Title: Metabolites detected in Pleurotus geesteranus fruiting bodies grown without added selenite (negative-mode LC-MS)

Fruiting bodies of the oyster-type mushroom Pleurotus geesteranus, cultivar 'Xiuzhen 909', were harvested at maturity from substrate with no added sodium selenite. They serve as the control in a study of selenium biofortification, in which selenite was added to the cultivation substrate at a range of concentrations. Freeze-dried tissue was extracted with aqueous methanol and profiled by widely targeted reverse-phase LC-MS in negative ion mode.

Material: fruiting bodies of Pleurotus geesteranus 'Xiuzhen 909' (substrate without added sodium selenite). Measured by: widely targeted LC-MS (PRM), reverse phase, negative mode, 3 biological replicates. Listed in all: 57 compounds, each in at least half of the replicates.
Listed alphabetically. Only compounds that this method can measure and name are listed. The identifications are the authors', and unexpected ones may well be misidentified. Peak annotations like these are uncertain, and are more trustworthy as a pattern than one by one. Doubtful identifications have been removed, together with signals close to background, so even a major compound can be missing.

* 13-HODE
* 2-Oxoglutaric acid
* 3-Phosphoglyceric acid
* 6-Phosphogluconic acid
* 9-HODE
* AMP
* Arabitol
* Carbamoylaspartic acid
* CDP
* Citrulline
* dAMP
* dTMP
* FA 18:1
* FAD
* FMN
* Fructose 1,6-bisphosphate
* GDP-mannose
* Glutamine
* Glutathione
* Glutathione disulfide
* Gly-Asp
* Gly-Leu
* Gly-Phe
* Gly-Ser
* Glycerol 3-phosphate
* GMP
* Homocitric acid
* IMP
* Leu-Ala
* Leu-Phe
* Leu-Val
* LPE 16:1
* LPE 18:1
* LPE 18:2
* N-Acetylglucosamine 6-phosphate
* NADP+
* PA 16:0_18:2
* Phe-Leu
* Phenylalanine
* Phosphoethanolamine
* Pyridoxal
* Ribulose 5-phosphate
* Saccharopine
* Serine
* Thr-Phe
* Thr-Pro
* Threonic acid
* Threonine
* Tryptophan
* Tyr-Ala
* UDP-galactose
* UDP-N-acetylglucosamine
* UMP
* Uridine
* Val-Ala
* Val-Phe
* Xanthosine 5'-monophosphate

Homocitric acid and saccharopine are intermediates of the alpha-aminoadipate route to lysine, which fungi use in place of the bacterial and plant pathway. Nucleotide sugars such as UDP-N-acetylglucosamine and GDP-mannose are precursors of cell-wall chitin and mannoproteins, and arabitol is a common fungal polyol. The list is a panel of targeted compounds and is not ordered by abundance.